# Stool metabolites of 3-month-old human infants compared with their mothers, negative-ion LC-MS

Paired stool samples from infants and their mothers were collected at home about three months after delivery. They were analysed by untargeted reverse-phase LC-MS in negative-ion mode. Infant stool reflects a milk diet and a young, still-developing gut microbiota, while adult stool reflects a mixed diet and a mature microbial community.

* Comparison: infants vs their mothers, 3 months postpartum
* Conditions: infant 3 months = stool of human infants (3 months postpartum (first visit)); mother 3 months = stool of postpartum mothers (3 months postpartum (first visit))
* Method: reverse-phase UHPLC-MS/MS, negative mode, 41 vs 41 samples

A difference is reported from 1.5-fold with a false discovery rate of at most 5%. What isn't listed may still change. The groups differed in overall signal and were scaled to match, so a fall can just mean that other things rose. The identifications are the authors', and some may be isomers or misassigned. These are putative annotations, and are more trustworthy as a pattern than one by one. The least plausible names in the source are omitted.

Of 140 compounds compared, 15 were higher and 13 lower in “infant 3 months” than in “mother 3 months”.

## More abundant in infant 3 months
* Lacto-N-fucopentaose III: 44000-fold
* Lacto-N-difucohexaose: 13000-fold
* Fucosyllactose: 20-fold
* Taurine: 19-fold
* Aconitic acid: 4.8-fold
* Citric acid: 4.3-fold
* 1-Methyluric acid: 3.9-fold
* Succinic acid: 3.7-fold
* Citramalic acid: 2.9-fold
* Fucose: 2.6-fold
* Cinnamoylglycine: 2-fold
* 2-Hydroxyvaleric acid: 1.9-fold
* Galactose: 1.7-fold
* 3-Hydroxy-3-methylglutaric acid: 1.6-fold
* Sorbitol: 1.6-fold

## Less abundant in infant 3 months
* Dihydroorotic acid: 320-fold
* Asn-Val: 25-fold
* Phe-Gly: 12-fold
* Xanthosine: 9.3-fold
* Muramic acid: 8.2-fold
* gamma-Glu-Ala: 6.2-fold
* gamma-Glu-Tyr: 6.1-fold
* Inosine: 6.1-fold
* Gly-Pro: 6-fold
* 12alpha-Hydroxy-3-oxo-5beta-cholanoic acid: 5.9-fold
* Glucosamine: 5.6-fold
* gamma-Glu-Val: 5.5-fold
* Deoxycholic acid: 3.3-fold

Milk oligosaccharides, namely lacto-N-fucopentaose III, lacto-N-difucohexaose and fucosyllactose, are far higher in the infants. Bacterially made secondary bile acids such as deoxycholic acid and 12alpha-hydroxy-3-oxo-5beta-cholanoic acid are lower, consistent with a microbiota that has not yet matured. Infant feeding type was not specified and may vary between infants.